## SQMG 16:0

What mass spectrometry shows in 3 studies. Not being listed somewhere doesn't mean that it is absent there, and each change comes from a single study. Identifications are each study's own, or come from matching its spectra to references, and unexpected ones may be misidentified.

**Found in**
  leaf (Chimonobambusa quadrangularis) [1 study]
  leaf (Oryza sativa) [1 study]
  leaf (Tetracera poggei) [1 study]

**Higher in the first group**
  leaves of field-grown rice during grain filling | elevated temperature vs ambient, 30 days after flowering | 1.8× (n=6)

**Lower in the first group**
  leaves of field-grown rice during grain filling | 30 vs 15 days after flowering, ambient temperature | 1.9× (n=6)